Negative-mode LC-MS metabolites in intestinal contents of control male Sprague-Dawley rats

Intestinal contents were collected from untreated male Sprague-Dawley rats that served as controls in a migraine model study. They were profiled by untargeted reversed-phase LC-MS in negative ionization mode. Gut contents mix host secretions, undigested diet and products of the resident microbial community.

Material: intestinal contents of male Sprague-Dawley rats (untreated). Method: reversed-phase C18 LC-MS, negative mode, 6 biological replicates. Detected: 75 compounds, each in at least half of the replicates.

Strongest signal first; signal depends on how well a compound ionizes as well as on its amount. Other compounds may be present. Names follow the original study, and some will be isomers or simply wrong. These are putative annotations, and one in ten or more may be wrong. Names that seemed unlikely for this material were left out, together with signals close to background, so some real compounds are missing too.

rank	compound
1	Ketoleucine
2	3-Methyl-2-oxovaleric acid
3	Oleic acid
4	Linoleic acid
5	Xanthine
6	Stearic acid
7	Enterolactone
8	Uracil
9	FA 20:1
10	Dihomo-gamma-linolenic acid
11	Linolenic acid
12	FA 20:2
13	Deoxycholic acid
14	Pentadecanoic acid
15	Suberic acid
16	2'-Deoxyinosine
17	Valeric acid
18	Azelaic acid
19	Cholic acid
20	Ferulic acid
21	Equol
22	4-Pyridoxic acid
23	N-Acetylmuramic acid
24	Succinic acid
25	Myristic acid
26	Lithocholic acid
27	Pimelic acid
28	4-Hydroxybenzoic acid
29	Phenylacetic acid
30	Caproic acid
31	Indole-3-carboxaldehyde
32	Desaminotyrosine
33	Deoxyuridine
34	4-Hydroxyphenylacetic acid
35	EPA
36	Arachidic acid
37	Glutaric acid
38	N-Acetylglutamic acid
39	Thymidine
40	2-Aminoadipic acid
41	Kynurenic acid
42	Lauric acid
43	Xanthurenic acid
44	Phenylpyruvic acid
45	Pseudouridine
46	4-Hydroxycinnamic acid
47	Adenosine
48	Threonine
49	7-Ketodeoxycholic acid
50	3-Oxocholic acid
51	Heptanoic acid
52	FA 13:0
53	Glycocholic acid
54	Taurochenodeoxycholic acid
55	12,13-DiHOME
56	Tetradecanedioic acid
57	Ala-Leu
58	Taurine
59	Indole-3-acetic acid
60	gamma-Glu-Leu
61	Dihydrocaffeic acid
62	4-Hydroxyphenylpyruvic acid
63	Hexadecanedioic acid
64	Guanosine
65	Nonanoic acid
66	Genistein
67	Sucrose
68	Enterodiol
69	Undecanoic acid
70	gamma-Glu-Ala
71	Raffinose
72	gamma-Glu-Tyr
73	3-Hydroxymyristic acid
74	Orotic acid
75	Stachyose

The branched-chain keto acids ketoleucine and 3-methyl-2-oxovaleric acid rank highest, alongside long-chain fatty acids. Microbial transformation of host and diet is evident in the secondary bile acids deoxycholic and lithocholic acid, in the lignan-derived enterolactone and in the isoflavone-derived equol. Dietary plant oligosaccharides such as raffinose and stachyose are also detected.